# Ovarian metabolites in dogs given folic acid supplements versus unsupplemented controls (negative-ion LC-MS)

Ovaries were collected from female dogs that had received folic acid supplements and from unsupplemented control dogs. They were profiled by untargeted reversed-phase LC-MS/MS in negative ionization mode. Folic acid is the synthetic form of folate, a B vitamin that supplies one-carbon units for nucleotide synthesis and methylation reactions.

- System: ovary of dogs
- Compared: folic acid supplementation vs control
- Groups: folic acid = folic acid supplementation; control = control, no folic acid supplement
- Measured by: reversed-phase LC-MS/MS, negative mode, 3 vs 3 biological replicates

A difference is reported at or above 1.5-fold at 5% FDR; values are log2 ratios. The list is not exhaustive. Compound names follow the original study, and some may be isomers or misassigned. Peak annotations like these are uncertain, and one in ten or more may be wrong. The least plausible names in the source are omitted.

Of 94 compounds tested, 1 was higher and 2 lower in “folic acid” than in “control”.

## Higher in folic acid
Metabolite	Log2 fold change	Consistent replicates
PI 18:0_20:4	+3.9	3/3

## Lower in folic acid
Name	Log2 fold change	Consistent replicates
LPA 18:0	-4.3	3/3
PG 16:0_18:2	-2.7	3/3

The three compounds that pass the test are all glycerophospholipids: an arachidonate-containing phosphatidylinositol is higher with supplementation, while a lysophosphatidic acid and a phosphatidylglycerol are lower. Lysophosphatidic acids can also form during tissue handling, so differences in this class deserve cautious reading. Ovarian metabolism varies with the stage of the oestrous cycle, which is not described for these dogs.